## Endoplasmic reticulum lipids in human U251 glioma cells expressing IDH1 R132C versus wild-type IDH1

U251 glioma cells, which carry wild-type IDH1, were engineered by lentiviral transduction to express the R132C mutant, a variant common in several cancers that produces the oncometabolite D-2-hydroxyglutarate; IDH1 wild-type U251 cells served as controls. Endoplasmic reticulum-enriched fractions were isolated with a commercial kit and their nonpolar lipids were profiled by reversed-phase LC-MS in negative ion mode.

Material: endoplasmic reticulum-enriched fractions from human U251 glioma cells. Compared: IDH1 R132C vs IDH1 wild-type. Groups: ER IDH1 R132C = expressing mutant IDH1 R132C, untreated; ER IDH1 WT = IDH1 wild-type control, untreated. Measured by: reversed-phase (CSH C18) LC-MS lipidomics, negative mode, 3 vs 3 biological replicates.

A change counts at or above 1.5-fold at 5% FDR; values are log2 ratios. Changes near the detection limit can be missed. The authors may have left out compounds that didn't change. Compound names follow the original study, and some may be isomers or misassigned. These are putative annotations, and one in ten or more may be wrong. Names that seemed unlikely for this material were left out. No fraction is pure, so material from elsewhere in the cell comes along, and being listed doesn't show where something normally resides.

Of 11 compounds tested, 4 were higher and none lower in “ER IDH1 R132C” than in “ER IDH1 WT”.

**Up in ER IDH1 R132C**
LPE P-16:0 | +2.0
LPE P-18:0 | +1.2
LPE 18:1 | +1.1
LPE 18:0 | +0.7

Four lysophosphatidylethanolamines are higher in the mutant ER: plasmalogen forms with 16:0 and 18:0 alkenyl chains alongside 18:0 and 18:1 acyl forms. The fractions are enriched for ER rather than pure.